Metabolites in Lathyrus pratensis leaves from a grassland biodiversity experiment

Leaves of meadow vetchling (Lathyrus pratensis), a nitrogen-fixing legume, were harvested at peak biomass from plots of a grassland biodiversity experiment spanning one to sixty sown species. Aqueous methanol extracts were analysed by reversed-phase liquid chromatography–mass spectrometry in positive mode, and compounds were annotated by software from fragmentation spectra.

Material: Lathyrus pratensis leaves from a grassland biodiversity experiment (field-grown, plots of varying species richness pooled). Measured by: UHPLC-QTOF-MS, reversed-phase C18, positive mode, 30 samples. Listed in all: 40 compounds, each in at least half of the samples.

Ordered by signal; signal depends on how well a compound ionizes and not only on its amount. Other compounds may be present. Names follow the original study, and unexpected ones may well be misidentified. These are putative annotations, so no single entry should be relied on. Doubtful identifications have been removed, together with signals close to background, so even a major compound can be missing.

{"Rank": 1, "Compound": "Catechin", "Found in": "30/30"}
{"Rank": 2, "Compound": "Quercetin 3-O-malonylglucoside", "Found in": "30/30"}
{"Rank": 3, "Compound": "Apigenin 7-glucuronide", "Found in": "30/30"}
{"Rank": 4, "Compound": "Glutamic acid", "Found in": "30/30"}
{"Rank": 5, "Compound": "Quinic acid", "Found in": "30/30"}
{"Rank": 6, "Compound": "Prodelphinidin", "Found in": "30/30"}
{"Rank": 7, "Compound": "Tyrosine", "Found in": "30/30"}
{"Rank": 8, "Compound": "LPC 16:0", "Found in": "30/30"}
{"Rank": 9, "Compound": "3-O-Feruloylquinic acid", "Found in": "30/30"}
{"Rank": 10, "Compound": "LPE 18:2", "Found in": "30/30"}
{"Rank": 11, "Compound": "Soyasaponin I", "Found in": "30/30"}
{"Rank": 12, "Compound": "Soyasaponin III", "Found in": "30/30"}
{"Rank": 13, "Compound": "LPC 18:3", "Found in": "30/30"}
{"Rank": 14, "Compound": "Procyanidin C1", "Found in": "30/30"}
{"Rank": 15, "Compound": "Vanillic acid", "Found in": "30/30"}
{"Rank": 16, "Compound": "Quercitrin", "Found in": "30/30"}
{"Rank": 17, "Compound": "LPE 16:0", "Found in": "30/30"}
{"Rank": 18, "Compound": "Aspartic acid", "Found in": "30/30"}
{"Rank": 19, "Compound": "13-HOTrE", "Found in": "30/30"}
{"Rank": 20, "Compound": "LPE 18:3", "Found in": "30/30"}
{"Rank": 21, "Compound": "Coumaric acid", "Found in": "30/30"}
{"Rank": 22, "Compound": "Luteolin 7-glucoside", "Found in": "30/30"}
{"Rank": 23, "Compound": "Adenine", "Found in": "30/30"}
{"Rank": 24, "Compound": "Glutamine", "Found in": "28/30"}
{"Rank": 25, "Compound": "Roseoside", "Found in": "30/30"}
{"Rank": 26, "Compound": "Pantothenic acid", "Found in": "30/30"}
{"Rank": 27, "Compound": "Arginine", "Found in": "29/30"}
{"Rank": 28, "Compound": "Ferulic acid", "Found in": "24/30"}
{"Rank": 29, "Compound": "LPE 18:0", "Found in": "30/30"}
{"Rank": 30, "Compound": "Phenylacetic acid", "Found in": "30/30"}
{"Rank": 31, "Compound": "MGMG 18:2", "Found in": "24/30"}
{"Rank": 32, "Compound": "Traumatic acid", "Found in": "30/30"}
{"Rank": 33, "Compound": "Pyridoxine", "Found in": "27/30"}
{"Rank": 34, "Compound": "Soyasaponin II", "Found in": "20/30"}
{"Rank": 35, "Compound": "LPE 18:1", "Found in": "29/30"}
{"Rank": 36, "Compound": "gamma-Glu-Val", "Found in": "30/30"}
{"Rank": 37, "Compound": "Sinapoyl glucoside", "Found in": "23/30"}
{"Rank": 38, "Compound": "Ser-Ile", "Found in": "28/30"}
{"Rank": 39, "Compound": "Abscisic acid glucose ester", "Found in": "22/30"}
{"Rank": 40, "Compound": "Ile-Pro", "Found in": "25/30"}

Catechin leads, alongside flavonoid glycosides such as quercetin 3-O-malonylglucoside, apigenin 7-glucuronide and quercitrin, and the condensed tannin components prodelphinidin and procyanidin C1. Soyasaponins I, II and III are triterpene saponins characteristic of legumes.